== Metabolites of untreated Chlorella sp. cells by negative-mode UHPLC-MS/MS ==

Cells of a Chlorella microalga were grown without added enzyme. They served as the control in a study testing whether an extracellular carbonic anhydrase from the bacterium Mesorhizobium loti stimulates algal carbon fixation. Carbonic anhydrase interconverts CO2 and bicarbonate, which can raise the inorganic carbon available to the Calvin cycle. Metabolites were extracted from ground cells with cold acidified methanol and detected by untargeted reverse-phase LC-MS in negative ion mode.

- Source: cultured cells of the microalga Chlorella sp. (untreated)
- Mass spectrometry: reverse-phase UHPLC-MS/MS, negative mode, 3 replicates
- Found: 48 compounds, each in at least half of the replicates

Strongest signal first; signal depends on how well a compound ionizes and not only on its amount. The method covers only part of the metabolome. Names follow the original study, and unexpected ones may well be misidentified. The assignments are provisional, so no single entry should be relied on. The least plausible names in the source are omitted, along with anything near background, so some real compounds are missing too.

- 2-Isopropylmalic acid
- LPG 16:0
- MGDG 16:3_18:2
- MGDG 16:2_18:2
- FMN
- DGDG 16:0_18:2
- Palmitic acid
- DGDG 16:3_18:2
- Citric acid
- Guanosine
- Uridine
- DGDG 16:2_18:1
- Sucrose
- LPE 18:2
- Glycerol 3-phosphate
- Glucose 1-phosphate
- Malic acid
- Ascorbic acid
- LPG 16:3
- LPG 18:3
- MGDG 16:1_16:2
- DGDG 16:0_16:2
- LPA 18:2
- GMP
- DGDG 16:0_16:0
- AMP
- Tryptophan
- Ribose 5-phosphate
- 2-Oxoglutaric acid
- Myristic acid
- Thymidine
- LPA 16:0
- 3-Dehydroquinic acid
- CMP
- DGDG 18:2_18:3
- LPA 16:1
- UDP-glucose
- MGDG 16:1_18:1
- LPC 16:1
- LPA 18:1
- UMP
- MG 18:1
- LPC 18:1
- LPC 18:2
- 3-Dehydroshikimic acid
- dAMP
- LPC 18:3
- dCMP

Galactolipids of the thylakoid membrane are prominent, especially monogalactosyl- and digalactosyldiacylglycerols carrying polyunsaturated 16:3, 16:2 and 18:2 chains. Lysophosphatidylglycerols are also prominent. Central carbon intermediates are detected as well, including citric, malic and 2-oxoglutaric acid, sucrose, glucose 1-phosphate and ribose 5-phosphate, together with FMN and ascorbic acid.